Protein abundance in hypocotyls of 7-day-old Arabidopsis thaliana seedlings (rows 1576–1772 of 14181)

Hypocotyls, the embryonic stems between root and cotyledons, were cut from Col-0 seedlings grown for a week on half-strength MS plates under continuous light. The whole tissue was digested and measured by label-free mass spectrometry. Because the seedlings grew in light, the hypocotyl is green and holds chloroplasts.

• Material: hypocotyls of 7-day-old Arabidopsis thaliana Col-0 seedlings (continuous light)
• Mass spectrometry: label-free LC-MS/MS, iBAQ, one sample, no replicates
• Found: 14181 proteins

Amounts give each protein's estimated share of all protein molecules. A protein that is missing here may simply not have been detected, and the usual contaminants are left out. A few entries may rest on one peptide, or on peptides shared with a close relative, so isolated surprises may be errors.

1576. Histidine--tRNA ligase, cytoplasmic (At3g02760) [F4IYF8]: 0.011%
1577. Protein SGT1 homolog B (SGT1B) [Q9SUT5]: 0.011%
1578. Indole-3-acetic acid-amido synthetase GH3.17 (GH3.17) [Q9FZ87]: 0.011%
1579. Flavin-containing monooxygenase FMO GS-OX1 (FMOGS-OX1) [Q9SS04]: 0.011%
1580. Large ribosomal subunit protein uL18c (RPL18) [Q9SX68]: 0.011%
1581. Peptidyl-prolyl cis-trans isomerase FKBP16-4, chloroplastic (FKBP16-4) [Q9SR70]: 0.011%
1582. Acetylornithine deacetylase (At4g17830) [Q9C5C4]: 0.011%
1583. Uncharacterized protein At4g14100 (At4g14100) [Q67YC9]: 0.011%
1584. Peroxidase 17 (PER17) [Q9SJZ2]: 0.011%
1585. NAD(P)-binding domain-containing protein (At5g10730) [AT5G10730]: 0.011%
1586. Eukaryotic initiation factor 4A-2 (TIF4A-2) [P41377]: 0.011%
1587. Tocopherol cyclase, chloroplastic (VTE1) [Q94FY7]: 0.011%
1588. Large ribosomal subunit protein uL29c (RPL29) [Q9FJP3]: 0.011%
1589. Thylakoid lumenal 16.5 kDa protein, chloroplastic (At4g02530) [O22773]: 0.011%
1590. Acetate/butyrate--CoA ligase AAE7, peroxisomal (AAE7) [Q8VZF1]: 0.011%
1591. Malate dehydrogenase 2, cytoplasmic (MDH2) [P57106]: 0.011%
1592. Non-specific lipid-transfer protein 10 (LTP10) [Q9LZV9]: 0.011%
1593. Apyrase 2 (APY2) [Q9SPM5]: 0.011%
1594. ABC transporter I family member 6, chloroplastic (ABCI6) [Q9CAF5]: 0.011%
1595. AT3G52500: 0.011%
1596. MGS-like domain-containing protein (At2g35040) [AT2G35040]: 0.011%
1597. Inositol-phosphate phosphatase (VTC4) [Q9M8S8]: 0.011%
1598. Dihydrolipoyllysine-residue acetyltransferase component 1 of pyruvate dehydrogenase complex, mitochondrial (LTA3) [Q0WQF7]: 0.011%
1599. Heat shock protein 90-6, mitochondrial (HSP90-6) [F4JFN3]: 0.011%
1600. Probable 3-hydroxyisobutyrate dehydrogenase-like 1, mitochondrial (At4g29120) [Q9SZE1]: 0.011%
1601. (thale cress) hypothetical protein (At5g04830) [AT5G04830]: 0.011%
1602. AT3G07480: 0.011%
1603. At5g02050 (At5g02050) [AT5G02050]: 0.011%
1604. THO complex subunit 4B (ALY2) [Q8L719]: 0.011%
1605. glucan endo-1,3-beta-D-glucosidase (At3g07320) [AT3G07320]: 0.011%
1606. ATP-dependent Clp protease proteolytic subunit-related protein 3, chloroplastic (CLPR3) [Q8L770]: 0.011%
1607. Ubiquitin-conjugating enzyme E2 30 (UBC30) [Q9FKT3]: 0.011%
1608. 4-hydroxy-3-methylbut-2-enyl diphosphate reductase, chloroplastic (ISPH) [Q94B35]: 0.011%
1609. Peroxidase 31 (PER31) [Q9LHA7]: 0.011%
1610. Eukaryotic translation initiation factor 3 subunit M (At3g02200) [AT3G02200]: 0.011%
1611. Hsp70-Hsp90 organizing protein 1 (HOP1) [Q9LNB6]: 0.011%
1612. Cytidine deaminase 1 (CDA1) [O65896]: 0.011%
1613. Large ribosomal subunit protein uL1y (RPL10AB) [P59230]: 0.011%
1614. (thale cress) hypothetical protein (At3g48140) [AT3G48140]: 0.011%
1615. Large ribosomal subunit protein eL18y (RPL18B) [P42791]: 0.011%
1616. Putative chloroplast RNA binding protein (At2g35410) [AT2G35410]: 0.011%
1617. Phosphoglycerate mutase family protein (At3g60450) [AT3G60450]: 0.011%
1618. Protein EARLY-RESPONSIVE TO DEHYDRATION 7, chloroplastic (ERD7) [O48832]: 0.011%
1619. Uncharacterized oxidoreductase At1g06690, chloroplastic (At1g06690) [Q94A68]: 0.011%
1620. Transducin family protein / WD-40 repeat family protein (At3g18860) [AT3G18860]: 0.011%
1621. Serine/arginine-rich splicing factor RSZ22 (RSZ22) [O81126]: 0.011%
1622. Heterodimeric geranylgeranyl pyrophosphate synthase small subunit, chloroplastic (GGR) [Q39108]: 0.011%
1623. DUF7733 domain-containing protein (At5g23920) [AT5G23920]: 0.011%
1624. Cycloartenol-C-24-methyltransferase (SMT1) [Q9LM02]: 0.011%
1625. Probable protein phosphatase 2C 76 (At5g53140) [Q94AT1]: 0.011%
1626. Transmembrane emp24 domain-containing protein p24beta2 (At3g07680) [Q9S7M9]: 0.011%
1627. NAD(P)-binding domain-containing protein (At4g31530) [AT4G31530]: 0.011%
1628. Serine decarboxylase (SDC) [Q9MA74]: 0.011%
1629. Rhodanese-like/PpiC domain-containing protein 12, chloroplastic (At5g19370) [Q93WI0]: 0.011%
1630. Binding partner of ACD11 1 (BPA1) [Q9LFD5]: 0.011%
1631. Small ribosomal subunit protein bS18c (rps18) [P56807]: 0.011%
1632. Glyceraldehyde-3-phosphate dehydrogenase GAPC2, cytosolic (GAPC2) [Q9FX54]: 0.011%
1633. Prolyl endopeptidase (At1g50380) [AT1G50380]: 0.011%
1634. Protein LPA3 (LPA3) [Q8H0W0]: 0.011%
1635. RGG repeats nuclear RNA binding protein B (RGGB) [O23593]: 0.011%
1636. SufE-like protein 1, chloroplastic/mitochondrial (SUFE1) [Q84W65]: 0.011%
1637. Reticulon-like protein B4 (RTNLB4) [Q9FFS0]: 0.011%
1638. Serine hydroxymethyltransferase 2, mitochondrial (SHM2) [Q94C74]: 0.011%
1639. NADH dehydrogenase [ubiquinone] 1 beta subcomplex subunit 9 (CIB22) [Q945M1]: 0.011%
1640. Ferredoxin C 1, chloroplastic (FDC1) [O23344]: 0.011%
1641. (thale cress) hypothetical protein (At5g39590) [AT5G39590]: 0.011%
1642. Protein disulfide-isomerase 5-2 (PDIL5-2) [Q94F09]: 0.011%
1643. UDP-sulfoquinovose synthase, chloroplastic (SQD1) [O48917]: 0.011%
1644. Cell division protein FtsZ homolog 1, chloroplastic (FTSZ1) [Q42545]: 0.011%
1645. Large ribosomal subunit protein eL33z (RPL35AB) [Q9FZH0]: 0.011%
1646. Alpha-L-arabinofuranosidase 1 (ASD1) [Q9SG80]: 0.011%
1647. At2g27680/F15K20.22 (At2g27680) [AT2G27680]: 0.011%
1648. (thale cress) hypothetical protein (At2g35605) [AT2G35605]: 0.011%
1649. (thale cress) hypothetical protein (At3g22850) [AT3G22850]: 0.011%
1650. Vesicle-associated membrane protein 713 (VAMP713) [Q9LFP1]: 0.011%
1651. Nucleolar histone methyltransferase-related protein (At2g40020) [AT2G40020]: 0.011%
1652. Auxin-induced in root cultures protein 12 (AIR12) [Q94BT2]: 0.011%
1653. (thale cress) hypothetical protein (At1g68300) [AT1G68300]: 0.011%
1654. Cytochrome b (MT-CYB) [P42792]: 0.011%
1655. Probable phosphoribosylformylglycinamidine synthase, chloroplastic/mitochondrial (At1g74260) [Q9M8D3]: 0.011%
1656. Allene oxide synthase, chloroplastic (CYP74A) [Q96242]: 0.011%
1657. Probable prolyl 4-hydroxylase 4 (P4H4) [Q8LAN3]: 0.011%
1658. NAD(P)-linked oxidoreductase superfamily protein (At1g14345) [AT1G14345]: 0.01%
1659. Clustered mitochondria protein (FMT) [F4J5S1]: 0.01%
1660. Thioredoxin-like 2-2, chloroplastic (At4g29670) [Q8LCT3]: 0.01%
1661. WD-40 repeat-containing protein MSI4 (MSI4) [O22607]: 0.01%
1662. Indole-3-acetaldehyde oxidase (AAO1) [Q7G193]: 0.01%
1663. Gamma-glutamyl hydrolase 2 (GGH2) [O65355]: 0.01%
1664. Probable cinnamyl alcohol dehydrogenase 1 (CAD1) [Q9CAI3]: 0.01%
1665. Phospholipase A1-IIdelta (At2g42690) [Q9SJI7]: 0.01%
1666. Kunitz trypsin inhibitor 4 (KTI4) [Q8RXD5]: 0.01%
1667. Superoxide dismutase [Mn] 2, mitochondrial (MSD2) [Q9LYK8]: 0.01%
1668. Dicarboxylate transporter 2.1, chloroplastic (DIT2-1) [Q9FMF7]: 0.01%
1669. Rac-like GTP-binding protein ARAC10 (ARAC10) [O82481]: 0.01%
1670. Enoyl reductase (ER) domain-containing protein (At4g21580) [AT4G21580]: 0.01%
1671. Protein decapping 5 (DCP5) [Q9C658]: 0.01%
1672. Peptidyl-prolyl cis-trans isomerase CYP37, chloroplastic (CYP37) [P82869]: 0.01%
1673. Glycerol-3-phosphate dehydrogenase SDP6, mitochondrial (SDP6) [Q9SS48]: 0.01%
1674. DNA damage-repair/toleration protein DRT102 (DRT102) [Q05212]: 0.01%
1675. Alcohol dehydrogenase-like 1 (At1g22430) [Q9SK86]: 0.01%
1676. Cytochrome b5 isoform B (CYTB5-B) [O48845]: 0.01%
1677. Serine/threonine-protein phosphatase 2A 65 kDa regulatory subunit A beta isoform (PP2AA2) [Q38950]: 0.01%
1678. NEDD8-activating enzyme E1 catalytic subunit (ECR1) [O65041]: 0.01%
1679. Protein FATTY ACID EXPORT 2, chloroplastic (FAX2) [Q94A32]: 0.01%
1680. Multiple organellar RNA editing factor 8, chloroplastic/mitochondrial (MORF8) [Q9LKA5]: 0.01%
1681. NAD-dependent epimerase/dehydratase domain-containing protein (At5g58490) [AT5G58490]: 0.01%
1682. Protein STRICTOSIDINE SYNTHASE-LIKE 12 (SSL12) [P94111]: 0.01%
1683. L-galactono-1,4-lactone dehydrogenase, mitochondrial (GLDH) [Q9SU56]: 0.01%
1684. Ketose-bisphosphate aldolase class-II family protein (At1g18270) [AT1G18270]: 0.01%
1685. Uncharacterized protein At5g14260 (At5g14260) [AT5G14260]: 0.01%
1686. Ran-binding protein 1 homolog b (RANBP1B) [Q8RWG8]: 0.01%
1687. Laccase-7 (LAC7) [Q9SR40]: 0.01%
1688. Signal recognition particle subunit SRP54, chloroplastic (FFC) [P37107]: 0.01%
1689. Phragmoplastin DRP1C (DRP1C) [Q8LF21]: 0.01%
1690. Probable plastid-lipid-associated protein 4, chloroplastic (PAP4) [Q9LU85]: 0.01%
1691. Alpha-mannosidase At3g26720 (At3g26720) [P94078]: 0.01%
1692. H/ACA ribonucleoprotein complex subunit 2-like protein (At5g08180) [Q9LEY9]: 0.01%
1693. ABC transporter F family member 1 (ABCF1) [Q9FJH6]: 0.01%
1694. UspA domain-containing protein (At3g11930) [AT3G11930]: 0.01%
1695. Protein TOPLESS (TPL) [Q94AI7]: 0.01%
1696. AT3G52230: 0.01%
1697. IAA-amino acid hydrolase ILR1-like 4 (ILL4) [O04373]: 0.01%
1698. Serine carboxypeptidase 24 (SCPL24) [Q9M099]: 0.01%
1699. COP9 signalosome complex subunit 5a (CSN5A) [Q8LAZ7]: 0.01%
1700. ADP,ATP carrier protein 1, chloroplastic (AATP1) [Q39002]: 0.01%
1701. AT5G25757: 0.01%
1702. Flowering locus K homology domain (FLK) [Q9SR13]: 0.01%
1703. Beta-hexosaminidase 1 (HEXO1) [A7WM73]: 0.01%
1704. Enoyl reductase (ER) domain-containing protein (At3g56460) [AT3G56460]: 0.01%
1705. Protein DNA-DAMAGE INDUCIBLE 1 (DDI1) [Q1EBV4]: 0.01%
1706. PGR5-like protein 1A, chloroplastic (PGRL1A) [Q8H112]: 0.01%
1707. Phytochrome-associated serine/threonine-protein phosphatase 3 (FYPP3) [Q9LHE7]: 0.01%
1708. RAN GTPase-activating protein 1 (RANGAP1) [Q9LE82]: 0.01%
1709. Alpha/beta-Hydrolases superfamily protein (At2g24280) [AT2G24280]: 0.01%
1710. Nascent polypeptide-associated complex subunit alpha-like protein 5 (At1g33040) [Q8LGC6]: 0.01%
1711. Rubisco accumulation factor 1.1, chloroplastic (RAF1.1) [Q9LKR8]: 0.01%
1712. Coatomer subunit alpha-2 (At2g21390) [Q9SJT9]: 0.01%
1713. UDP-glycosyltransferase 72B1 (UGT72B1) [Q9M156]: 0.01%
1714. Transmembrane 9 superfamily member 3 (TMN3) [Q9ZPS7]: 0.01%
1715. Beta-galactosidase 2 (BGAL2) [Q9LFA6]: 0.01%
1716. PLASMODESMATA CALLOSE-BINDING PROTEIN 4 (PDCB4) [Q93V72]: 0.01%
1717. Probable bifunctional methylthioribulose-1-phosphate dehydratase/enolase-phosphatase E1 (At5g53850) [Q9FN41]: 0.01%
1718. Fasciclin-like arabinogalactan protein 13 (FLA13) [Q9FFH6]: 0.01%
1719. ATP-citrate synthase beta chain protein 1 (ACLB-1) [Q9C522]: 0.01%
1720. Sodium/pyruvate cotransporter BASS2, chloroplastic (BASS2) [Q1EBV7]: 0.01%
1721. GDSL esterase/lipase At5g14450 (At5g14450) [Q9LY84]: 0.01%
1722. Xylose isomerase (XYLA) [Q9FKK7]: 0.01%
1723. MICOS complex subunit MIC60, mitochondrial (MIC60) [Q9ASV5]: 0.01%
1724. Ras-related protein RABA1c (RABA1C) [Q9FK68]: 0.0099%
1725. Phenylalanine--tRNA ligase, chloroplastic/mitochondrial (At3g58140) [Q94K73]: 0.0099%
1726. PsbP domain-containing protein 1, chloroplastic (PPD1) [O23403]: 0.0099%
1727. AT3G23700: 0.0099%
1728. K Homology domain-containing protein (At2g25970) [AT2G25970]: 0.0099%
1729. Adenine phosphoribosyltransferase 1, chloroplastic (APT1) [P31166]: 0.0099%
1730. Glucosidase 2 subunit beta (PSL4) [Q9FM96]: 0.0099%
1731. Bifunctional L-3-cyanoalanine synthase/cysteine synthase D1 (CYSD1) [Q9S6Z7]: 0.0099%
1732. UDP-glycosyltransferase 71C5 (UGT71C5) [Q9FE68]: 0.0099%
1733. AT5G63620: 0.0099%
1734. Tubulin beta-7 chain (TUBB7) [P29515]: 0.0099%
1735. Histidinol dehydrogenase, chloroplastic (HISN8) [Q9C5U8]: 0.0099%
1736. Eukaryotic translation initiation factor 3 subunit like protein (At3g11400) [AT3G11400]: 0.0098%
1737. Uncharacterized protein At4g15545 (At4g15545) [Q93W28]: 0.0098%
1738. AT5G36210: 0.0098%
1739. Transmembrane 9 superfamily member 7 (TMN7) [Q9LIC2]: 0.0098%
1740. Indole-3-acetic acid-amido synthetase GH3.6 (GH3.6) [Q9LSQ4]: 0.0098%
1741. Cellulose synthase-like protein E1 (CSLE1) [Q8VZK9]: 0.0098%
1742. Inhibitor I9 domain-containing protein (At1g71950) [AT1G71950]: 0.0098%
1743. Photosystem I assembly protein Ycf4 (ycf4) [P56788]: 0.0098%
1744. Uncharacterized protein AT4g09040 (At4g09040) [AT4G09040]: 0.0098%
1745. SAP130A [AT3G55220]: 0.0098%
1746. Prolyl 4-hydroxylase 5 (P4H5) [Q24JN5]: 0.0098%
1747. Protein FATTY ACID EXPORT 3, chloroplastic (FAX3) [Q9ZVH7]: 0.0098%
1748. Methylcrotonoyl-CoA carboxylase subunit alpha, mitochondrial (MCCA) [Q42523]: 0.0098%
1749. 2-dehydro-3-deoxyphosphooctonate aldolase 1 (KDSA1) [Q9AV97]: 0.0098%
1750. Mitochondrial import receptor subunit TOM40-1 (TOM40-1) [Q9LHE5]: 0.0098%
1751. Tubulin alpha-1 chain (TUBA1) [P11139]: 0.0098%
1752. Leucine aminopeptidase (LKHA4) [Q9FY49]: 0.0098%
1753. ARM repeat superfamily protein (At5g36230) [AT5G36230]: 0.0098%
1754. Inosine-5'-monophosphate dehydrogenase 2 (At1g16350) [Q9SA34]: 0.0097%
1755. Developmentally-regulated G-protein 1 (DRG1) [Q9LQK0]: 0.0097%
1756. V-type proton ATPase subunit B2 (VHA-B2) [Q9SZN1]: 0.0097%
1757. glucose-6-phosphate 1-epimerase (At5g57330) [AT5G57330]: 0.0097%
1758. Actin-related protein 4 (ARP4) [Q84M92]: 0.0097%
1759. Glutathione S-transferase F6 (GSTF6) [P42760]: 0.0097%
1760. AT4G10750: 0.0097%
1761. Heat shock 70 kDa protein BIP1 (BIP1) [Q9LKR3]: 0.0097%
1762. Heparanase-like protein 1 (At5g07830) [Q9FF10]: 0.0097%
1763. Glutaredoxin-C5, chloroplastic (GRXC5) [Q8GWS0]: 0.0097%
1764. 5'-adenylylsulfate reductase 3, chloroplastic (APR3) [P92980]: 0.0096%
1765. UDP-glucuronic acid decarboxylase 2 (UXS2) [Q9LZI2]: 0.0096%
1766. Alpha-glucan water dikinase 1, chloroplastic (GWD1) [Q9SAC6]: 0.0096%
1767. Glucan endo-1,3-beta-glucosidase 4 (At3g13560) [Q94CD8]: 0.0096%
1768. Peroxidase 50 (PER50) [Q43731]: 0.0096%
1769. Phragmoplastin DRP1E (DRP1E) [Q9FNX5]: 0.0096%
1770. Large ribosomal subunit protein bL17c (RPL17) [Q9M385]: 0.0096%
1771. Photosystem I chlorophyll a/b-binding protein 2, chloroplastic (LHCA2) [Q9SYW8]: 0.0096%
1772. (thale cress) hypothetical protein (At3g11800) [AT3G11800]: 0.0096%